SM 18:1;O2/18:0

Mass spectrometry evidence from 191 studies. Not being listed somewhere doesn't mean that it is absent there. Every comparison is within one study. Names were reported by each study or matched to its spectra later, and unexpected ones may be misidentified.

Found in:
* blood plasma (Homo sapiens); 21 studies
* blood serum (Mus musculus); 17 studies
* liver (Mus musculus); 16 studies
* blood serum (Homo sapiens); 13 studies
* blood plasma (Mus musculus); 4 studies
* feces (Mus musculus); 4 studies
* blood serum (Gallus gallus); 3 studies
* breast milk (Homo sapiens); 3 studies
* colon (Mus musculus); 3 studies
* brain (Mus musculus); 3 studies
* heart (Mus musculus); 3 studies
* blood serum (Rattus norvegicus); 3 studies
* blood serum (Bos taurus); 2 studies
* A549 cells (Homo sapiens); 2 studies
* saliva (Homo sapiens); 2 studies
* feces (Homo sapiens); 2 studies
* intestinal contents (Larimichthys crocea); 2 studies
* hippocampus (Mus musculus); 2 studies
* cecal contents (Mus musculus); 2 studies
* gastrocnemius muscle (Mus musculus); 2 studies
* cerebral cortex (Mus musculus); 2 studies
* quadriceps muscle (Mus musculus); 2 studies
* blood serum (Sus scrofa); 2 studies
* milk (Sus scrofa); 2 studies
* milk (Bos grunniens); 1 study
* milk (Bos taurus); 1 study
* mammary epithelial cells (Bos taurus); 1 study
* milk (Bubalus bubalis); 1 study
* milk (Camelus bactrianus); 1 study
* blood plasma (Capra hircus); 1 study
* semen (Capra hircus); 1 study
* milk (Capra hircus); 1 study
* CHO-K1 GS cells (Cricetulus griseus); 1 study
* CHO-K1 cells (Cricetulus griseus); 1 study
* CHO-S cells (Cricetulus griseus); 1 study
* CHO DG44 cells (Cricetulus griseus); 1 study
* CHO-DXB11 cells (Cricetulus griseus); 1 study
* hindgut (Cyprinus carpio); 1 study
* hindgut (Cyprinus carpio with Aeromonas hydrophila); 1 study
* intestinal contents (Cyprinus carpio); 1 study
* brain (Eleutheronema tetradactylum); 1 study
* milk (Equus caballus); 1 study
* feces (Felis catus); 1 study
* blood plasma (Gallus gallus); 1 study
* blood plasma (Gallus gallus with Mycoplasma synoviae); 1 study
* liver (Gallus gallus); 1 study
* SiHa cells (Homo sapiens); 1 study
* HEK293 cells (Homo sapiens); 1 study
* blood (Homo sapiens); 1 study
* liver (Homo sapiens); 1 study
* HL-60 cells (Homo sapiens); 1 study
* HepG2 cells (Homo sapiens); 1 study
* bronchoalveolar lavage fluid (Homo sapiens with Mycoplasma pneumoniae); 1 study
* HEK293T cells (Homo sapiens); 1 study
* HCT116 cells (Homo sapiens); 1 study
* Huh7 cells (Homo sapiens); 1 study
* colostrum (Homo sapiens); 1 study
* diabetic foot ulcer (Homo sapiens with Staphylococcus aureus); 1 study
* NCI-H460 cells (Homo sapiens); 1 study
* HEC-1-B cells (Homo sapiens); 1 study
* left atrial appendage (Homo sapiens); 1 study
* synovial fluid (Homo sapiens); 1 study
* tear fluid (Homo sapiens); 1 study
* seminal plasma (Homo sapiens); 1 study
* A549 cells (Homo sapiens with Alphainfluenzavirus influenzae); 1 study
* 786-O xenograft tumor (Homo sapiens with Mus musculus); 1 study
* cortical organoids (Homo sapiens); 1 study
* bronchial epithelial lining fluid (Homo sapiens); 1 study
* sputum (Homo sapiens); 1 study
* Ramos cells (Homo sapiens); 1 study
* urine (Homo sapiens); 1 study
* B cells (Homo sapiens); 1 study
* B cells (Homo sapiens with Human gammaherpesvirus 4); 1 study
* PC-3M cells (Homo sapiens); 1 study
* skin (Homo sapiens); 1 study
* patient-derived xenograft tumor (Homo sapiens with Mus musculus); 1 study
* breast tumor (Homo sapiens); 1 study
* meconium (Homo sapiens); 1 study
* leukocytes (Homo sapiens); 1 study
* blood plasma (Homo sapiens with Trypanosoma brucei); 1 study
* gingiva (Homo sapiens); 1 study
* oropharynx (Homo sapiens); 1 study
* meningioma (Homo sapiens); 1 study
* MCF-7 cells (Homo sapiens); 1 study
* MDA-MB-231 cells (Homo sapiens); 1 study
* milk (Homo sapiens); 1 study
* glioblastoma xenograft (Homo sapiens with Mus musculus); 1 study
* colorectum (Homo sapiens); 1 study
* OVCAR-8 cells (Homo sapiens); 1 study
* follicular fluid (Homo sapiens); 1 study
* cerebral cortex (Homo sapiens); 1 study
* PANC-1 cells (Homo sapiens); 1 study
* SW1990 cells (Homo sapiens); 1 study
* pancreas (Homo sapiens); 1 study
* Panc 10.05 cells (Homo sapiens); 1 study
* ISE6 cells (Ixodes scapularis); 1 study
* ISE6 cells (Ixodes scapularis with Anaplasma phagocytophilum); 1 study
* ISE6 cells (Ixodes scapularis with Borrelia burgdorferi); 1 study
* ISE6 cells (Ixodes scapularis with Rickettsia buchneri); 1 study
* intestinal contents (Micropterus salmoides); 1 study
* EO771 cells (Mus musculus); 1 study
* sperm (Mus musculus); 1 study
* BV-2 cells (Mus musculus); 1 study
* tumor-associated macrophages (Mus musculus); 1 study
* frontal lobe (Mus musculus); 1 study
* skin wound (Mus musculus); 1 study
* 4T1 tumor (Mus musculus); 1 study
* MSIE cells (Mus musculus); 1 study
* MC3T3-E1 cells (Mus musculus); 1 study
* C2C12 cells (Mus musculus); 1 study
* hepatocytes (Mus musculus); 1 study
* left ventricle (Mus musculus); 1 study
* milk (Mus musculus); 1 study
* subcutaneous adipose tissue (Mus musculus); 1 study
* lung (Mus musculus); 1 study
* lens fiber cells (Mus musculus); 1 study
* epididymal white adipose tissue (Mus musculus); 1 study
* skeletal muscle (Mus musculus); 1 study
* visceral white adipose tissue (Mus musculus); 1 study
* embryonic stem cells (Mus musculus); 1 study
* prostate (Mus musculus); 1 study
* placenta (Mus musculus); 1 study
* fetal serum (Mus musculus); 1 study
* kidney (Mus musculus); 1 study
* embryonic fibroblasts (Mus musculus); 1 study
* testis (Mus musculus); 1 study
* RAW264.7 cells (Mus musculus); 1 study
* bone marrow-derived megakaryocytes (Mus musculus); 1 study
* bone marrow-derived macrophages (Mus musculus); 1 study
* macrophages (Mus musculus); 1 study
* retina (Mus musculus); 1 study
* striatum (Mus musculus); 1 study
* blood plasma (Ovis aries); 1 study
* longissimus dorsi muscle (Ovis aries); 1 study
* milk (Ovis aries); 1 study
* left ventricle (Papio anubis); 1 study
* blood plasma (Rattus norvegicus); 1 study
* liver (Rattus norvegicus); 1 study
* colon (Rattus norvegicus); 1 study
* left ventricle (Rattus norvegicus); 1 study
* biceps femoris muscle (Sus scrofa); 1 study
* oocytes (Sus scrofa); 1 study
* backfat (Sus scrofa); 1 study
* abdominal subcutaneous adipose tissue (Sus scrofa); 1 study
* perivascular adipose tissue (Sus scrofa); 1 study
* bone marrow adipose tissue (Sus scrofa); 1 study
* mesenteric adipose tissue (Sus scrofa); 1 study
* epicardial adipose tissue (Sus scrofa); 1 study
* omental adipose tissue (Sus scrofa); 1 study
* subcutaneous adipose tissue (Sus scrofa); 1 study
* intermuscular adipose tissue (Sus scrofa); 1 study
* mammary adipose tissue (Sus scrofa); 1 study
* pericardial adipose tissue (Sus scrofa); 1 study
* perirenal adipose tissue (Sus scrofa); 1 study
* retroperitoneal adipose tissue (Sus scrofa); 1 study
* spleen-associated adipose tissue (Sus scrofa); 1 study
* longissimus dorsi muscle (Sus scrofa); 1 study
* heart (Sus scrofa); 1 study
* liver (Sus scrofa); 1 study

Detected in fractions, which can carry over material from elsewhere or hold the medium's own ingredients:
* jejunum, mucus (Camelus bactrianus); 1 study
* ileum, mucus (Camelus bactrianus); 1 study
* Huh7 cells, Golgi apparatus (Homo sapiens); 1 study

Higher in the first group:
* influenza A H1N1 (WSN) infection vs mock, in human A549 lung adenocarcinoma cells: 1.7x (n=6)
* high-fat diet vs control diet, both wild type, in blood serum of 24-week-old FVB mice: 2.5x (n=6)
* high-fat diet vs control diet, both Hi-MYC, in blood serum of 24-week-old FVB mice: 2.2x (n=6)
* alimentary small cell lymphoma vs healthy, in feces of pet cats: 5.6x (n=11)
* ERRα knockout vs wild type, in hearts of 15-week-old male FVB mice: 1.5x (n=8)
* ischemia-reperfusion injury (45 days) vs uninjured, young mice, in kidneys of male C57BL/6J mice: 1.8x (n=3)
* ischemia-reperfusion injury (45 days) vs uninjured, aged mice, in kidneys of male C57BL/6J mice: 2x (n=3)
* 30% cellulose fiber diet vs regular diet, in liver of young male C57BL/6J mice: 1.5x (n=5)
* tetracycline vs saline, in liver of male ICR mice: 2.1x (n=7)
* carbon tetrachloride-induced acute liver injury vs olive oil control, in liver of male C57BL/6J mice: 2.3x (n=7)
* female vs male, both XY sex chromosomes, in liver of mice: 2.2x (n=11)
* female vs male, both XX sex chromosomes, in liver of mice: 2.2x (n=10)
* high-fat diet vs control diet, in liver of mice: 2x (n=3)
* smoking cessation after 3 months vs continued cigarette smoke, 6 months, in lung of female ApoE-/- mice: 1.5x (n=9)
* high-fat diet vs normal diet, both with vehicle, in abdominal subcutaneous adipose tissue of C57BL/6J mice: 1.6x (n=6)

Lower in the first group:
* palmitoleic acid (5 µM, 2 days) vs DMSO, in mouse EO771 breast cancer cells: 1.5x (n=3)
* SGMS1 knockout vs wild type, in Golgi fractions isolated from human Huh7 hepatoma cells: 5.1x (n=5)
* CHML knockout vs parental, in human Huh7 hepatocellular carcinoma cells: 1.6x (n=6)
* Hi-MYC vs wild type, both on control diet, in dorsolateral prostate lobes of 24-week-old FVB mice: 1.9x (n=6)
* Hi-MYC vs wild type, both on high-fat diet, in dorsolateral prostate lobes of 24-week-old FVB mice: 1.7x (n=6)
* chronic venous ulcer edge vs unwounded skin, in skin biopsies from the lower leg of older human adults: 1.9x (n=9)

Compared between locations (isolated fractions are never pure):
* ileal vs duodenal Peyer's patches, in Camelus bactrianus mucus: 100x higher (n=6)